DG 38:0

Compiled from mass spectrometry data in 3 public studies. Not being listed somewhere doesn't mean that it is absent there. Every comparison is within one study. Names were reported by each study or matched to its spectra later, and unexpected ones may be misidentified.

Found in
  breast milk (Homo sapiens) [1 study]
  blood plasma (Homo sapiens) [1 study]
  gastrocnemius muscle (Mus musculus) [1 study]